== Metabolites in Peucedanum praeruptorum roots at the fruiting versus vegetative stage ==

The root of Peucedanum praeruptorum, an Apiaceae medicinal herb, accumulates coumarins, including linear furanocoumarins such as bergapten. Whole root systems were collected from garden-grown plants at the vegetative stage and at fruiting. Methanol extracts were profiled by untargeted reverse-phase liquid chromatography–mass spectrometry in positive ion mode.

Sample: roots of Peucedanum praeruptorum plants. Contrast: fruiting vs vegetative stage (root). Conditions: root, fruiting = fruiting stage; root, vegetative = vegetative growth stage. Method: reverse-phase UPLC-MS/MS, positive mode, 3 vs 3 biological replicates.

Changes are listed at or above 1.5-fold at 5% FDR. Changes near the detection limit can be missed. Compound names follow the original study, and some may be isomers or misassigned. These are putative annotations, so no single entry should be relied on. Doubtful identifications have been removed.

Of 38 compounds tested, 3 were higher and 10 lower in “root, fruiting” than in “root, vegetative”.

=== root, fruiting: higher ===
* Bergapten | 55×, 3/3 agree
* Peucedanol | 3.9×, 3/3 agree
* Syringic acid | 3.8×, 3/3 agree

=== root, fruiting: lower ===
* Glutathione disulfide | 10×, 3/3 agree
* Arginine | 6.7×, 3/3 agree
* Adenine | 6×, 3/3 agree
* Pipecolic acid | 6×, 3/3 agree
* Glucose 1-phosphate | 5.2×, 3/3 agree
* Inosine | 4.6×, 3/3 agree
* Spermidine | 4.1×, 3/3 agree
* Adenosine | 4.1×, 3/3 agree
* Rutin | 3.6×, 3/3 agree
* Guanine | 2.8×, 3/3 agree

Bergapten, a methoxylated furanocoumarin, is far higher in fruiting-stage roots. In the vegetative roots, nucleobases and nucleosides (adenine, guanine, adenosine, inosine), arginine, spermidine and glutathione disulfide are higher, a set often linked to active growth. The stages were sampled months apart, so season and stage coincide.